**Unpollinated procera mutant versus wild-type tomato ovaries four days after anthesis: metabolite changes**

Unpollinated ovaries of wild-type Micro-Tom tomato and of the procera mutant were collected four days after anthesis. procera carries a defective form of the DELLA protein that restrains gibberellin signalling, so its ovaries set fruit without pollination. Unpollinated wild-type ovaries do not.

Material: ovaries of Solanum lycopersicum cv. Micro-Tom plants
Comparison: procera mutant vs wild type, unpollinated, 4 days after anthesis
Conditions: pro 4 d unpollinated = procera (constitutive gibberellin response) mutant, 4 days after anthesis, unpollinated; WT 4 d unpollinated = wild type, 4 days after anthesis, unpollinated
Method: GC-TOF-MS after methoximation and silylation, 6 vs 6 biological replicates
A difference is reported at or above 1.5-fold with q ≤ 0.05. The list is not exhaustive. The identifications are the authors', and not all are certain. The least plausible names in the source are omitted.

Of 87 compounds compared, 22 were higher and 17 lower in “pro 4 d unpollinated” than in “WT 4 d unpollinated”.

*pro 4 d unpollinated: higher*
Homoserine	1100x, 6/6 agree
Glucuronic acid	18x, 6/6 agree
Trehalose	15x, 5/6 agree
Ornithine	14x, 6/6 agree
Xylose	12x, 6/6 agree
Glucose	6.5x, 6/6 agree
Glycine	5.6x, 6/6 agree
GABA	5.1x, 6/6 agree
beta-Alanine	3.9x, 6/6 agree
Galacturonic acid	3.7x, 6/6 agree
Cysteine	3.7x, 6/6 agree
Fructose	3.6x, 6/6 agree
Glutamine	3.1x, 6/6 agree
2-Oxoglutaric acid	2.6x, 6/6 agree
Leucine	2.5x, 6/6 agree
3-Amino-2-piperidone	2.4x, 6/6 agree
Shikimic acid	2.3x, 6/6 agree
Pipecolic acid	2.2x, 6/6 agree
Serine	1.6x, 6/6 agree
Dihydrouracil	1.5x, 6/6 agree
Pyroglutamic acid	1.5x, 6/6 agree
Threonine	1.5x, 6/6 agree

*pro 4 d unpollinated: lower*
Raffinose	130x, 6/6 agree
alpha-Tocopherol	8.4x, 6/6 agree
Galactinol	6.6x, 6/6 agree
Phenylalanine	6.6x, 6/6 agree
Stigmasterol	6.4x, 6/6 agree
beta-Sitosterol	4x, 6/6 agree
Tryptophan	3.4x, 6/6 agree
Nicotinic acid	3.1x, 6/6 agree
Serotonin	2.5x, 6/6 agree
Tyrosine	2.5x, 6/6 agree
Glucaric acid	2.3x, 6/6 agree
Phosphate	2.2x, 6/6 agree
Phytol	2.1x, 6/6 agree
Glycerol 3-phosphate	2x, 6/6 agree
Nicotianamine	1.9x, 6/6 agree
Lactic acid	1.8x, 6/6 agree
Arabinose	1.5x, 6/6 agree

Growing mutant ovaries are richer in glucose, fructose, 2-oxoglutaric acid, glucuronic acid, ornithine, GABA and glycine. Raffinose drops sharply, and galactinol, alpha-tocopherol, sterols and the aromatic amino acids are also lower. These trends parallel the changes after pollination in the wild type.